**Cer 18:0;O2/18:0**

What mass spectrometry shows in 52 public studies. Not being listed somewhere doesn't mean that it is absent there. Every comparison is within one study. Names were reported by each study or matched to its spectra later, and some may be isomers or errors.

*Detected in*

* blood plasma (Homo sapiens) | 7 studies
* liver (Mus musculus) | 4 studies
* blood serum (Homo sapiens) | 2 studies
* skin (Mus musculus) | 2 studies
* blood serum (Canis lupus familiaris) | 1 study
* lung (Canis lupus familiaris) | 1 study
* lung (Canis lupus familiaris with Toxocara canis) | 1 study
* brain (Eleutheronema tetradactylum) | 1 study
* cecum (Gallus gallus) | 1 study
* HCT116 cells (Homo sapiens) | 1 study
* blood (Homo sapiens) | 1 study
* liver (Homo sapiens) | 1 study
* HL-60 cells (Homo sapiens) | 1 study
* iPSC-derived brain organoids (Homo sapiens) | 1 study
* colorectal tumor (Homo sapiens) | 1 study
* A549 cells (Homo sapiens) | 1 study
* stomach (Homo sapiens) | 1 study
* colon (Homo sapiens) | 1 study
* breast milk (Homo sapiens) | 1 study
* 786-O xenograft tumor (Homo sapiens with Mus musculus) | 1 study
* Ramos cells (Homo sapiens) | 1 study
* saliva (Homo sapiens) | 1 study
* urine (Homo sapiens) | 1 study
* feces (Homo sapiens) | 1 study
* corpus callosum (Homo sapiens) | 1 study
* EO771 cells (Mus musculus) | 1 study
* cancer-associated adipocytes (Mus musculus) | 1 study
* skin wound (Mus musculus) | 1 study
* colon (Mus musculus) | 1 study
* C2C12 cells (Mus musculus) | 1 study
* left ventricle (Mus musculus) | 1 study
* cecal content (Mus musculus) | 1 study
* brain (Mus musculus) | 1 study
* embryonic stem cells (Mus musculus) | 1 study
* bone marrow-derived megakaryocytes (Mus musculus) | 1 study
* cerebral cortex (Mus musculus) | 1 study
* hippocampus (Mus musculus) | 1 study
* skeletal muscle satellite cells (Ovis aries) | 1 study
* cecal content (Rattus norvegicus) | 1 study
* feces (Rattus norvegicus) | 1 study
* left ventricle (Rattus norvegicus) | 1 study
* blood serum (Sus scrofa) | 1 study
* heart (Sus scrofa) | 1 study
* blubber (Tursiops truncatus) | 1 study

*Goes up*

* human EDTA blood plasma from adults in HLA-identical sibling stem cell transplant pairs | acute GVHD onset vs no GVHD (day 90), allogeneic stem cell transplant recipients | 2× (n=26)
* human EDTA blood plasma from adults in HLA-identical sibling stem cell transplant pairs | transplant recipients at acute GVHD onset vs healthy sibling donors | 2.6× (n=26)
* liver of mice | female vs male, both XY sex chromosomes | 6× (n=11)
* liver of mice | female vs male, both XX sex chromosomes | 5.1× (n=10)
* liver of male ICR mice | high-fat diet vs control diet | 1.6× (n=6)

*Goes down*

* mouse EO771 breast cancer cells | palmitoleic acid (5 µM, 2 days) vs DMSO | 1.9× (n=3)
* human HCT116 colorectal cancer cells | ECI2 overexpression vs negative control vector | 7.2× (n=3)